## Small molecules in culture medium of human HepaRG liver cells after 1 h of solvent control treatment (negative ion mode)

Differentiated HepaRG cells, a human hepatic line, were cultured in Williams E medium with fetal calf serum and antibiotics. As the solvent control in a time-course study of the complex I inhibitor tebufenpyrad, they received 0.1% DMSO for 1 hour. The medium was then collected and profiled by reversed-phase liquid chromatography–mass spectrometry in negative ion mode.

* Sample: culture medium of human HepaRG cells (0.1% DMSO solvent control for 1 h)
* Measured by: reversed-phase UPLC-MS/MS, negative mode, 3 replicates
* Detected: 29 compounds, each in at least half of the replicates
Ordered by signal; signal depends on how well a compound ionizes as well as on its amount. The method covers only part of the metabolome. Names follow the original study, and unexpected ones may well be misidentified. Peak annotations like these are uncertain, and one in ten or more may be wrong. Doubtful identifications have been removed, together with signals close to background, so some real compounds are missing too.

1. Phenol red
2. Penicillin G
3. Tryptophan
4. Phenylacetylglycine
5. 3-Hydroxy-3-methylglutaric acid
6. Glucose
7. Threonic acid
8. Gluconic acid
9. Ribose
10. Glutaric acid
11. 2-Hydroxyglutaric acid
12. Arabitol
13. Riboflavin
14. Indole-3-acetic acid
15. N-Formylmethionine
16. Xanthine
17. Inosine
18. Taurodeoxycholic acid
19. Citric acid
20. 4-Pyridoxic acid
21. 3-Hydroxydodecanoic acid
22. Uracil
23. 2-Oxoglutaric acid
24. Phenylacetylglutamine
25. Tyrosine
26. Phenylalanine
27. Methionine sulfoxide
28. Hexadecanedioic acid
29. Kynurenic acid

Phenol red and penicillin G, both medium ingredients, account for most of the signal. Tryptophan, phenylacetylglycine and 3-hydroxy-3-methylglutaric acid follow. Riboflavin, itself a component of the medium, is also detected.